Anionic membrane lipids of wild-type fission yeast (Schizosaccharomyces pombe) cells

Wild-type Schizosaccharomyces pombe cells were grown in culture, collected by filtration and quenched in cold methanol. Lipids were extracted with tert-butyl methyl ether and butanol and profiled by reversed-phase LC-MS in negative ion mode. This mode favours anionic lipids such as phosphatidylinositol, phosphatidylserine and inositol-containing sphingolipids, so neutral lipids and most choline lipids are not covered here.

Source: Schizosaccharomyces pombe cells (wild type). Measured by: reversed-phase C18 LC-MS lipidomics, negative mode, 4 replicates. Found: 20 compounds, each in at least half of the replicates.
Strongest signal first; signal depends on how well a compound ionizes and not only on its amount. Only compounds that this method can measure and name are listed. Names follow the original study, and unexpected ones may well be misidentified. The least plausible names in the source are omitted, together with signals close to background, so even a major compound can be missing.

PI 34:1; PI 36:2; PS 36:2; PS 34:1; PI 36:1; PI 32:1; PI 34:2; PI 28:1; PI 30:1; PI 36:3; PI 30:0; PS 36:1; LPI 18:1; LPE 18:1; IPC 38:1;O3; PS 32:1; PS 34:2; PS 36:3; LPI 16:0; MIPC 38:1;O3.

Phosphatidylinositol species with 34:1 and 36:2 chains lead, in line with the oleic (18:1) and palmitic (16:0) acids that dominate fission yeast membranes. Phosphatidylserine is the other major class. The yeast sphingolipids inositol phosphorylceramide and mannosylinositol phosphorylceramide are detected but rank low.